**Lipid species in the very-low-density lipoprotein fraction of human plasma from fasted men at baseline**

Blood was drawn from overnight-fasted healthy male volunteers at baseline on the placebo (saline) day of a crossover trial testing whether leptin raises liver triglyceride export. Very-low-density lipoproteins (VLDL) are triglyceride-rich particles secreted by the liver. They carry a phospholipid and cholesterol surface coat around a core of triglycerides and cholesteryl esters. Lipids were extracted from the isolated VLDL fraction and profiled by reversed-phase LC-MS.

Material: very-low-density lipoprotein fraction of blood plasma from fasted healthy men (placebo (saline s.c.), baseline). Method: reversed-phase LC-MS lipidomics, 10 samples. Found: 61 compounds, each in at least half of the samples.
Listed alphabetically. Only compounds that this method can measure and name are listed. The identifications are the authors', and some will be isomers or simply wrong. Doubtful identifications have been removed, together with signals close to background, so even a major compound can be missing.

compound	detected in
CE 18:2	5/10
Cer 42:1;O2	5/10
DG 36:3	9/10
DG 36:4	7/10
PC 34:1	9/10
PC 34:2	9/10
PC 34:3	5/10
PC 36:1	6/10
PC 36:3	10/10
PC 36:4	10/10
PC 36:5	5/10
PC 38:3	8/10
PC 38:5	9/10
PC 38:6	9/10
PC 40:6	6/10
PC O-36:4	6/10
PC O-36:5	7/10
PC O-38:5	7/10
PE 36:2	8/10
PE 38:4	8/10
PE O-36:5	8/10
SM 32:2;O2	6/10
SM 34:1;O2	10/10
SM 34:2;O2	6/10
SM 36:1;O2	6/10
SM 40:2;O2	6/10
SM 42:2;O2	9/10
TG 44:0	8/10
TG 46:0	10/10
TG 46:1	8/10
TG 46:2	6/10
TG 48:0	10/10
TG 48:1	10/10
TG 48:2	10/10
TG 48:3	8/10
TG 49:1	6/10
TG 50:0	7/10
TG 50:1	10/10
TG 50:2	10/10
TG 50:3	10/10
TG 50:4	9/10
TG 51:1	5/10
TG 51:2	8/10
TG 51:3	8/10
TG 51:4	6/10
TG 52:1	10/10
TG 52:2	10/10
TG 52:3	10/10
TG 52:4	10/10
TG 53:2	8/10
TG 53:3	9/10
TG 53:4	8/10
TG 54:2	10/10
TG 54:3	10/10
TG 54:4	10/10
TG 54:5	10/10
TG 54:6	10/10
TG 56:4	8/10
TG 56:7	9/10
TG 58:8	5/10
TG 58:9	5/10

Triacylglycerols make up most of the identified species, spanning a range of chain lengths and saturation, alongside phosphatidylcholines and sphingomyelins of the particle surface.